Hindgut metabolites of Yellow River carp fed an emodin-supplemented or control diet, both challenged with Aeromonas hydrophila

Yellow River carp, a strain of common carp, were raised on either a standard diet or one supplemented with emodin and then infected with Aeromonas hydrophila. This bacterium causes haemorrhagic septicaemia and gut inflammation in farmed fish. Emodin is an anthraquinone from plants such as rhubarb that has been studied as a feed immunostimulant. Hindgut tissue was collected after the challenge and profiled by untargeted HILIC LC-MS/MS in negative ion mode.

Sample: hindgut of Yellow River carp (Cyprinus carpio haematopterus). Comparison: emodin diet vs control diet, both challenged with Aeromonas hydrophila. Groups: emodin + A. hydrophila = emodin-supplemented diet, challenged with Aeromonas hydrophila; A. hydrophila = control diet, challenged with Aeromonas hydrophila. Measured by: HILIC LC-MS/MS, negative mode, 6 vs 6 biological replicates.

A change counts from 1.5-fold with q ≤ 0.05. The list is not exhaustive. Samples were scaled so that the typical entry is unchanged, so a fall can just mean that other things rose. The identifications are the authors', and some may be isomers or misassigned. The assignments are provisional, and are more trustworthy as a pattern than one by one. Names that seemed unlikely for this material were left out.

Of 152 compounds compared, 1 was higher and none lower in “emodin + A. hydrophila” than in “A. hydrophila”.

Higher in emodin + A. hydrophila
Emodin: 43x.

The metabolite that passes the test between the two challenged groups is emodin, the supplement itself, so it mainly confirms that the dietary compound reached the hindgut of the fed fish. Its signal is consistently high across the emodin-fed challenged fish, and a few fish on the control diet also show it.